## Lys-Asp

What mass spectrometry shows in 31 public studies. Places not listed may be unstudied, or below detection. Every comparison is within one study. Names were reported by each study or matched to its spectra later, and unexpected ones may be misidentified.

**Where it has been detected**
- feces (Homo sapiens); 4 studies
- feces (Mus musculus); 4 studies
- intestinal contents (Larimichthys crocea); 2 studies
- salivary gland (Aedes aegypti); 1 study
- fruiting body (Auricularia heimuer); 1 study
- leaf (Camellia sinensis); 1 study
- hindgut (Cyprinus carpio); 1 study
- hindgut (Cyprinus carpio with Aeromonas hydrophila); 1 study
- larva (Danio rerio); 1 study
- liver (Eleutheronema tetradactylum); 1 study
- cecal contents (Gallus gallus); 1 study
- leaf (Glycine max); 1 study
- root (Glycine max); 1 study
- seed (Glycine max); 1 study
- liver (Mus musculus); 1 study
- feces (Mus musculus with Rhizopus microsporus); 1 study
- hepatocellular carcinoma (Mus musculus); 1 study
- colon (Mus musculus); 1 study
- cecal contents (Mus musculus); 1 study
- intestinal contents (Mus musculus); 1 study
- intestinal contents (Mus musculus with Escherichia coli); 1 study
- bone marrow-derived macrophages (Mus musculus); 1 study
- intestine (Seriola dumerili); 1 study
- liver (Silurus meridionalis); 1 study
- intestinal contents (Siniperca chuatsi); 1 study
- cultured cells (Streptomyces virginiae); 1 study

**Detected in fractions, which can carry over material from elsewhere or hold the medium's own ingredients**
- cultured cells, culture medium (Enterococcus faecium); 1 study
- cultured cells, culture medium (Rhizopus microsporus); 1 study
- cultured cells, extracellular vesicles (Shewanella oneidensis); 1 study
- cultured cells, culture medium (Streptomyces sp. HU2014); 1 study

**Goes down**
- mycelium of Streptomyces strain KH13 (Streptomyces virginiae) scraped from CPDA plates; confrontation culture with fungal pathogen vs KH13 grown alone: 1.6x (n=3)
- feces of mice; high-fat diet vs control diet: 4.9x (n=3)